Metabolites identified in human endometrial cancer cells by negative-mode reverse-phase LC-MS

Human endometrial cancer cells, both with intact NSD1 and with NSD1 knocked out, were snap-frozen and extracted with cold methanol–water and chloroform. The extracts were profiled by untargeted reverse-phase liquid chromatography–mass spectrometry. NSD1 is a histone methyltransferase that places methyl groups on lysine 36 of histone H3. This page lists compounds identified in negative ion mode across all samples taken together.

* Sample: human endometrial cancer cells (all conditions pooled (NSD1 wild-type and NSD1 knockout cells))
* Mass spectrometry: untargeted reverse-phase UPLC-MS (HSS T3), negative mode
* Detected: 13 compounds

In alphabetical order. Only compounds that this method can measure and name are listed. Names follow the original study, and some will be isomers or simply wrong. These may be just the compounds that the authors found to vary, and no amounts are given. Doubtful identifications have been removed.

* Glutamine
* Glutathione
* Glutathione disulfide
* LPC 16:0
* LPC 18:1
* LPC 20:4
* LPE 20:4
* LPE 22:5
* LPE 22:6
* Pantothenic acid
* Phosphate
* Succinic acid
* UDP-N-acetylglucosamine

The identified compounds include the glutathione redox pair (reduced and disulfide forms), glutamine, succinic acid, pantothenic acid and the nucleotide sugar UDP-N-acetylglucosamine. The lipids are lysophosphatidylcholines and lysophosphatidylethanolamines, several of which carry polyunsaturated chains such as 20:4, 22:5 and 22:6.